PC P-18:0_18:2

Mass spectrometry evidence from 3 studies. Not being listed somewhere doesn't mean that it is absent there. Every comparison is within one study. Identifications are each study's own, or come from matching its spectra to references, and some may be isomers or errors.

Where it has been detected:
- HEK293T cells (Homo sapiens): 1 study
- blood plasma (Homo sapiens): 1 study
- blood serum (Homo sapiens): 1 study